**Genistein 4'-O-glucuronide**

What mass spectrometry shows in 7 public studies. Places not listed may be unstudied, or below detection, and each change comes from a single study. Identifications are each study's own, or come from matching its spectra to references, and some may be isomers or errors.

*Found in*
- blood serum (Mus musculus); 3 studies
- blood plasma (Mus musculus); 2 studies
- blood serum (Rattus norvegicus); 1 study
- blood serum (Sus scrofa); 1 study

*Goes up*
- cholecystectomy vs sham operation, 6 weeks after surgery — serum of C57BL/6 mice — 13x (n=6)